== Metabolites detected in sika deer antler tip mesenchyme by negative-ion LC-MS ==

Deer antlers are bony organs that regrow every year, lengthening very quickly from a growth zone at the tip. Mesenchyme from the antler tip, where progenitor cells give rise to cartilage and bone, was collected from adult male sika deer at early, middle and late stages of antler growth. Small polar and lipid metabolites were then surveyed by untargeted reverse-phase liquid chromatography–mass spectrometry in negative-ion mode, with all stages considered together here.

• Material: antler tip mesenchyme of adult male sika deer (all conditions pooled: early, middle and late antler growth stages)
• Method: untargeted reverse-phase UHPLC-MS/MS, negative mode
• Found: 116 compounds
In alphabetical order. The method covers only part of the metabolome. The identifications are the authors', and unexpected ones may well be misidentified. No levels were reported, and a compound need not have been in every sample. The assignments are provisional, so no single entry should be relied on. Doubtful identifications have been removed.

• 1-Methylguanosine
• 1-Methylinosine
• 13-HODE
• 2-Aminoadipic acid
• 2-Hydroxy-3-methylpentanoic acid
• 2-Oxoglutaric acid
• 3-Hydroxy-3-methylglutaric acid
• 3-Hydroxybutyric acid
• 3-Hydroxyisovaleric acid
• 3-Methylhistidine
• 3-Phosphoglyceric acid
• 4-Hydroxyphenylpyruvic acid
• 5-Hydroxylysine
• 9,10-DiHOME
• Acetylglycine
• Adenine
• Ala-Asp
• Ala-Glu
• Ala-Trp
• Allantoin
• Anserine
• Arachidic acid
• Asn-Tyr
• Asp-Asp
• Asp-Gln
• Asp-Trp
• Aspartic acid
• Behenic acid
• Biliverdin
• Carnosine
• CMP
• Creatine
• Deoxycytidine
• Deoxyguanosine
• Deoxyinosine
• Deoxyuridine
• Dihomo-gamma-linolenic acid
• Dihydrouridine
• FA 22:4
• FA 22:5
• gamma-Glu-Phe
• gamma-Glu-Val
• Gln-Pro
• Glu-Val
• Glucosamine 6-phosphate
• Glucose 6-phosphate
• Glucuronic acid
• Glutamic acid
• Gly-Asp
• Gly-Glu
• Gly-Leu
• Glycerol 2-phosphate
• Glycerophosphoglycerol
• Glycerophosphoinositol
• Guanine
• Guanosine
• Heptadecanoic acid
• His-Lys
• Hypoxanthine
• Ile-Gln
• Ile-Ile
• Inosine
• Inositol
• Ketoleucine
• Leu-Ala
• Leu-Val
• LPA 18:0
• LPA 18:2
• LPE 16:0
• LPE 16:1
• LPE 22:4
• LPE 22:5
• LPE 22:6
• LPE P-16:0
• LPE P-18:1
• Malic acid
• Myristic acid
• Myristoleic acid
• N-Acetylasparagine
• N-Acetylaspartic acid
• N-Acetylglutamic acid
• N-Acetylneuraminic acid
• N-Glycolylneuraminic acid
• N2,N2-Dimethylguanosine
• N6-Acetyllysine
• Orotic acid
• Pantothenic acid
• Phe-Ala
• Phe-Phe
• Phenyllactic acid
• Phosphocholine
• Pro-Asn
• Pro-Asp
• Pro-Gly
• Pro-Hyp
• PS 18:1_20:4
• Pseudouridine
• Pyroglutamic acid
• Ribose 5-phosphate
• S-Adenosylhomocysteine
• Ser-Gly
• Ser-Leu
• Succinic acid
• Thr-Leu
• Thr-Trp
• Thr-Tyr
• Thymidine
• Tyr-Pro
• Tyr-Tyr
• Uric acid
• Uridine
• Val-Phe
• Val-Tyr
• Val-Val
• Xanthine
• Xanthosine

The list includes collagen-related compounds such as the dipeptide Pro-Hyp and 5-hydroxylysine, which fit a tissue laying down cartilage and bone matrix. Nucleosides, purine breakdown products, many short dipeptides and several lysophosphatidylethanolamines are also present. Growing antler is heavily vascularized, so part of what is detected may come from blood.